Hydroquinone sulfate

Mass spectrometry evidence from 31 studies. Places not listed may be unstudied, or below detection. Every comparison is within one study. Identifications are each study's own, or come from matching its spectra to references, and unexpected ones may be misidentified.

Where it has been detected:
  blood plasma (Homo sapiens) | 12 studies
  blood serum (Homo sapiens) | 6 studies
  blood serum (Mus musculus) | 6 studies
  urine (Homo sapiens) | 3 studies
  blood plasma (Mus musculus) | 2 studies
  blood serum (Bos taurus) | 1 study
  cecal contents (Mus musculus) | 1 study
  fetal serum (Mus musculus) | 1 study
  blood plasma (Ovis aries) | 1 study
  blood serum (Rattus norvegicus) | 1 study
  blood serum (Sus scrofa) | 1 study